## Benzoic acid

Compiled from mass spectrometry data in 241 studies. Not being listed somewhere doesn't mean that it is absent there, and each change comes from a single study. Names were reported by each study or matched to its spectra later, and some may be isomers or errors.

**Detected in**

  feces (Mus musculus) | 21 studies
  blood serum (Mus musculus) | 20 studies
  blood plasma (Homo sapiens) | 18 studies
  feces (Homo sapiens) | 16 studies
  blood serum (Homo sapiens) | 14 studies
  cecal contents (Mus musculus) | 7 studies
  urine (Homo sapiens) | 6 studies
  blood serum (Rattus norvegicus) | 6 studies
  cecal contents (Gallus gallus) | 5 studies
  liver (Mus musculus) | 5 studies
  rumen fluid (Bos taurus) | 4 studies
  blood plasma (Mus musculus) | 4 studies
  blood plasma (Bos taurus) | 3 studies
  colon contents (Mus musculus) | 3 studies
  root (Arabidopsis thaliana) | 2 studies
  seed (Arabidopsis thaliana) | 2 studies
  blood serum (Bos taurus) | 2 studies
  milk (Bos taurus) | 2 studies
  rumen fluid (Capra hircus) | 2 studies
  blood serum (Gallus gallus) | 2 studies
  sputum (Homo sapiens) | 2 studies
  breast milk (Homo sapiens) | 2 studies
  colon (Mus musculus) | 2 studies
  gastrocnemius muscle (Mus musculus) | 2 studies
  leaf (Nicotiana tabacum) | 2 studies
  grain (Oryza sativa) | 2 studies
  cecal content (Rattus norvegicus) | 2 studies
  feces (Rattus norvegicus) | 2 studies
  intestinal contents (Acrossocheilus fasciatus) | 1 study
  seed (Amaranthus caudatus) | 1 study
  seed (Amaranthus cruentus) | 1 study
  seed (Amaranthus hypochondriacus) | 1 study
  hindgut (Apis mellifera) | 1 study
  shoot (Arabidopsis thaliana) | 1 study
  seedling (Arabidopsis thaliana) | 1 study
  aerial parts (Arabidopsis thaliana) | 1 study
  root (Arachis hypogaea) | 1 study
  milk (Bos grunniens) | 1 study
  jejunal contents (Bos taurus) | 1 study
  kefir (Bos taurus) | 1 study
  mesophyll cells (Brassica napus) | 1 study
  guard cells (Brassica napus) | 1 study
  milk (Bubalus bubalis) | 1 study
  milk (Camelus bactrianus) | 1 study
  blood serum (Capra hircus) | 1 study
  milk (Capra hircus) | 1 study
  intestinal contents (Cyprinus carpio) | 1 study
  head (Drosophila melanogaster) | 1 study
  whole body (Drosophila melanogaster) | 1 study
  milk (Equus asinus) | 1 study
  blood plasma (Equus caballus) | 1 study
  milk (Equus caballus) | 1 study
  floral nectar (Eriobotrya japonica) | 1 study
  honey (Eriobotrya japonica) | 1 study
  feces (Felis catus) | 1 study
  blood plasma (Gallus gallus) | 1 study
  blood plasma (Gallus gallus with Mycoplasma synoviae) | 1 study
  intestinal contents (Gallus gallus) | 1 study
  hypocotyl (Glycine max with Rhizoctonia solani) | 1 study
  fermented soybean (Glycine max) | 1 study
  root (Glycine soja) | 1 study
  HEK293 cells (Homo sapiens) | 1 study
  nasal cavity (Homo sapiens) | 1 study
  HCCLM3 cells (Homo sapiens) | 1 study
  nasal lavage fluid (Homo sapiens) | 1 study
  vagina (Homo sapiens) | 1 study
  saliva (Homo sapiens) | 1 study
  colostrum (Homo sapiens) | 1 study
  synovial fluid (Homo sapiens) | 1 study
  seminal plasma (Homo sapiens) | 1 study
  bronchial epithelial lining fluid (Homo sapiens) | 1 study
  B cells (Homo sapiens) | 1 study
  B cells (Homo sapiens with Human gammaherpesvirus 4) | 1 study
  patient-derived xenograft tumor (Homo sapiens with Mus musculus) | 1 study
  breast tumor (Homo sapiens) | 1 study
  meconium (Homo sapiens) | 1 study
  leukocytes (Homo sapiens) | 1 study
  oropharynx (Homo sapiens) | 1 study
  MCF-7 cells (Homo sapiens) | 1 study
  MDA-MB-231 cells (Homo sapiens) | 1 study
  milk (Homo sapiens) | 1 study
  glioblastoma xenograft (Homo sapiens with Mus musculus) | 1 study
  follicular fluid (Homo sapiens) | 1 study
  pancreas (Homo sapiens) | 1 study
  beer residue (Hordeum vulgare with Triticum dicoccon) | 1 study
  leaf (Hordeum vulgare) | 1 study
  ISE6 cells (Ixodes scapularis) | 1 study
  ISE6 cells (Ixodes scapularis with Anaplasma phagocytophilum) | 1 study
  ISE6 cells (Ixodes scapularis with Borrelia burgdorferi) | 1 study
  ISE6 cells (Ixodes scapularis with Rickettsia buchneri) | 1 study
  shoot (Lotus japonicus) | 1 study
  feces (Manis javanica with Manis pentadactyla) | 1 study
  seed (Medicago truncatula) | 1 study
  feces (Mus musculus with Rhizopus microsporus) | 1 study
  intestinal contents (Mus musculus) | 1 study
  MSIE cells (Mus musculus) | 1 study
  gut contents (Mus musculus) | 1 study
  epididymal white adipose tissue (Mus musculus) | 1 study
  skeletal muscle (Mus musculus) | 1 study
  visceral white adipose tissue (Mus musculus) | 1 study
  embryonic stem cells (Mus musculus) | 1 study
  placenta (Mus musculus) | 1 study
  fetal serum (Mus musculus) | 1 study
  cerebral cortex (Mus musculus) | 1 study
  quadriceps muscle (Mus musculus) | 1 study
  embryonic fibroblasts (Mus musculus) | 1 study
  urine (Mus musculus) | 1 study
  striatum (Mus musculus) | 1 study
  heart (Mus musculus) | 1 study
  brain (Mus musculus) | 1 study
  root (Nicotiana tabacum) | 1 study
  flower (Oldenlandia corymbosa) | 1 study
  fruit (Oldenlandia corymbosa) | 1 study
  leaf (Oldenlandia corymbosa) | 1 study
  root (Oldenlandia corymbosa) | 1 study
  stem (Oldenlandia corymbosa) | 1 study
  flower (Oldenlandia diffusa) | 1 study
  fruit (Oldenlandia diffusa) | 1 study
  leaf (Oldenlandia diffusa) | 1 study
  root (Oldenlandia diffusa) | 1 study
  stem (Oldenlandia diffusa) | 1 study
  blood plasma (Oryctolagus cuniculus) | 1 study
  seed (Oryza sativa) | 1 study
  rumen fluid (Ovis aries) | 1 study
  longissimus dorsi muscle (Ovis aries) | 1 study
  blood serum (Ovis aries) | 1 study
  rumen contents (Ovis aries) | 1 study
  milk (Ovis aries) | 1 study
  phloem (Populus tremula) | 1 study
  cambium (Populus tremula) | 1 study
  expanding xylem (Populus tremula) | 1 study
  mature xylem (Populus tremula) | 1 study
  xylem fibers (Populus tremula) | 1 study
  xylem ray cells (Populus tremula) | 1 study
  root (Populus tremula × Populus tremuloides) | 1 study
  root (Populus x canescens) | 1 study
  root (Populus x canescens with Paxillus involutus) | 1 study
  root (Prunus mume with Prunus persica) | 1 study
  root (Prunus mume) | 1 study
  liver (Rattus norvegicus) | 1 study
  colon (Rattus norvegicus) | 1 study
  kidney (Rattus norvegicus) | 1 study
  urine (Rattus norvegicus) | 1 study
  blood plasma (Rattus norvegicus) | 1 study
  shoot (Secale cereale) | 1 study
  leaf (Solanum tuberosum) | 1 study
  shoot (Solanum tuberosum) | 1 study
  cultured cells (Staphylococcus aureus) | 1 study
  cultured cells (Streptomyces virginiae) | 1 study
  blood serum (Sus scrofa) | 1 study
  blood plasma (Sus scrofa) | 1 study
  colon contents (Sus scrofa) | 1 study
  ileal contents (Sus scrofa) | 1 study
  milk (Sus scrofa) | 1 study
  leaf (Triticum aestivum) | 1 study
  leaf (Vitis vinifera) | 1 study
  agricultural soil (microbial community) | 1 study
  grassland soil (microbial community) | 1 study
  forest soil (microbial community) | 1 study
  hindgut (microbial community with Apis mellifera) | 1 study
  rhizosphere soil (microbial community with Nicotiana tabacum) | 1 study
  rhizosphere soil (microbial community with Solanum lycopersicum) | 1 study
  rhizosphere soil (microbial community with Solanum lycopersicum with Ralstonia solanacearum) | 1 study
  rhizosphere (microbial community) | 1 study
  rhizosphere soil (microbial community) | 1 study
  anaerobic microcosm (microbial community) | 1 study
  plastisphere (microbial community) | 1 study
  fermented soybean (microbial community with Glycine max) | 1 study
  fermented vegetable (microbial community with Brassica napus with Allium chrysanthum) | 1 study
  kefir (microbial community with Bos taurus) | 1 study
  hot spring microbial mat (microbial community) | 1 study
  supragingival dental plaque (microbial community with Homo sapiens) | 1 study
  stinky tofu brine (microbial community with Glycine max) | 1 study
  rhizosphere soil (microbial community with Glycine max) | 1 study

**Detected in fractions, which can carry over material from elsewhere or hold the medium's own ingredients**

  seedling, exudate (Arabidopsis thaliana) | 1 study
  root exudates (Brassica rapa) | 1 study
  duodenum, mucus (Camelus bactrianus) | 1 study
  jejunum, mucus (Camelus bactrianus) | 1 study
  ileum, mucus (Camelus bactrianus) | 1 study
  cultured cells, culture medium (Klebsiella aerogenes) | 1 study
  cultured cells, culture medium (Morganella morganii) | 1 study
  MSIE cells, culture medium (Mus musculus) | 1 study
  root, root exudates (Musa acuminata) | 1 study
  cultured cells, culture medium (Proteus mirabilis) | 1 study
  cultured cells, culture medium (Providencia stuartii) | 1 study
  cultured cells, culture medium (Staphylococcus aureus) | 1 study
  cultured cells, culture medium (Streptomyces sp. HU2014) | 1 study

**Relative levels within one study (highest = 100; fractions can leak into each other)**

  Populus tremula: cambium 100, phloem 90, expanding xylem 50, mature xylem 29

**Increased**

  colonized with full BeeCom vs microbiota-deprived, in hindguts of gnotobiotic Apis mellifera carnica worker bees: 2.9-fold (n=10)
  podophyllotoxin (20 mg/kg/day) vs control, in kidney of Sprague-Dawley rats: 1.7-fold (n=7)
  2 mM butyrate (2 days) vs untreated, in culture medium (<3 kDa fraction) of immortalized mouse small intestinal epithelial (MSIE) cells: 1.7-fold (n=4)
  arr1,10,12 triple mutant vs wild type, both 200 mM NaCl for 24 h, in whole 11-day-old Arabidopsis thaliana seedlings grown on agar plates: 1.7-fold (n=3)
  gradual acclimation to 50 mM NaCl vs no salt, in shoots of 28-day-old soil-grown Lotus japonicus Gifu plants: 1.5-fold (n=7)
  75 mM NaCl from germination vs no salt, in shoots of 28-day-old soil-grown Lotus japonicus Gifu plants: 1.6-fold (n=5)
  15 days vs 0 days of fermentation, in Changsha stinky tofu fermentation brine: 2.1-fold (n=6)
  30 days vs 0 days of fermentation, in Changsha stinky tofu fermentation brine: 31-fold (n=6)
  45 days vs 0 days of fermentation, in Changsha stinky tofu fermentation brine: 20-fold (n=6)
  60 days vs 0 days of fermentation, in Changsha stinky tofu fermentation brine: 7.1-fold (n=6)

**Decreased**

  calorie restriction in two meals (fasted overnight) vs ad libitum feeding (not fasted), in blood serum of 87-week-old female C57BL/6J mice: 1.5-fold (n=8)
  cefoperazone in drinking water vs clean water, in feces of mice: 1.9-fold (n=5)
  high-fat diet vs control diet, in feces of mice: 2.6-fold (n=3)
  sodium butyrate vs saline for 2 weeks, both after hypoxic-ischemic brain damage, in colonic and rectal feces of neonatal Wistar rats: 2.5-fold (n=6)
  ErbB2 knock-in plus ERRα knockout vs ErbB2 knock-in alone, in hearts of 15-week-old male FVB mice: 2.3-fold (n=8)
  loquat honey vs loquat nectar, in mature loquat (Eriobotrya japonica) honey made by honey bees vs floral nectar of loquat (Eriobotrya japonica): 4.5-fold (n=3)
  chemical plus bio-organic fertilizer vs chemical fertilizer alone, in roots of Nicotiana tabacum plants grown in rhizoboxes: 1.9-fold (n=3)
  chemical plus organic fertilizer vs chemical fertilizer alone, in roots of Nicotiana tabacum plants grown in rhizoboxes: 1.7-fold (n=3)

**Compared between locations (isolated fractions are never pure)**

  expanding xylem vs cambium, in tangential cryosections of the stem wood-forming zone of mature Populus tremula trees: 1.7-fold lower (n=5)
  flower vs leaf, in Oldenlandia corymbosa: 1.8-fold lower (n=6)
  flower vs leaf, in Oldenlandia diffusa: 3.2-fold lower (n=6)
  fruit vs flower, in Oldenlandia corymbosa: 1.8-fold lower (n=6)
  leaf vs root, in Oldenlandia corymbosa: 6.3-fold higher (n=6)
  stem vs root, in Oldenlandia corymbosa: 2.5-fold higher (n=6)